== Cecal metabolite changes with gliadin gavage during DSS colitis in mice (HILIC negative mode) ==

This comparison asks how dietary gliadin, the gluten protein fraction central to celiac disease, alters the gut metabolic environment during chemically induced colitis. Male mice received daily gliadin or vehicle by gavage for a week and then six days of 2.5% dextran sulfate sodium (DSS) in drinking water, with gliadin gavage continuing throughout DSS in the gliadin group. Cecal contents were profiled by untargeted LC-MS in negative ion mode.

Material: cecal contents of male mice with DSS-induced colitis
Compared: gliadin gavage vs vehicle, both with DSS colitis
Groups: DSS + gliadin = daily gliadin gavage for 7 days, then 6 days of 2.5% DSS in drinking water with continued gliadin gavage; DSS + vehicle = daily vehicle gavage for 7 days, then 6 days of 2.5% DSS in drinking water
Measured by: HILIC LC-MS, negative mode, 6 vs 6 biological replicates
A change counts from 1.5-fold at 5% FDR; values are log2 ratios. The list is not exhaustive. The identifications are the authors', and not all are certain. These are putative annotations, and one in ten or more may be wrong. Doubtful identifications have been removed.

Of 98 compounds tested, 7 were higher and 4 lower in “DSS + gliadin” than in “DSS + vehicle”.

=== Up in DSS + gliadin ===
Azelaic acid — +2.6, 6/6 agree, q=3e-05
Suberic acid — +2.5, 6/6 agree, q=0.0001
Sebacic acid — +2.4, 6/6 agree, q=0.0001
Indole-3-propionic acid — +1.5, 6/6 agree, q=0.01
Maltopentaose — +1.5, 6/6 agree, q=0.008
Glucose — +1.0, 6/6 agree, q=0.02
Capric acid — +1.0, 6/6 agree, q=0.04

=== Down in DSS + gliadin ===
Taurodeoxycholic acid — -3.4, 6/6 agree, q=0.01
Taurocholic acid — -2.1, 6/6 agree, q=0.02
Orotic acid — -1.5, 6/6 agree, q=0.02
Galacturonic acid — -1.0, 6/6 agree, q=0.006

Gliadin-fed mice show higher azelaic, suberic and sebacic acid, a series of saturated dicarboxylic acids, along with more maltopentaose, glucose and indole-3-propionic acid. Taurodeoxycholic and taurocholic acid are lower, which could reflect altered bacterial handling of conjugated bile acids. Because cecal contents combine diet, host secretions and microbiota, the source of each change cannot be assigned from these data alone.